**Cholic acid 3-sulfate**

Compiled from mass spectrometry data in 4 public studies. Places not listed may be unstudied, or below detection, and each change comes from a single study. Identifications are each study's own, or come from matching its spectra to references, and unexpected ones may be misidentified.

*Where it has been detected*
- feces (Homo sapiens) — 1 study
- blood plasma (Homo sapiens) — 1 study
- feces (Mus musculus) — 1 study
- ileal contents (Rattus norvegicus) — 1 study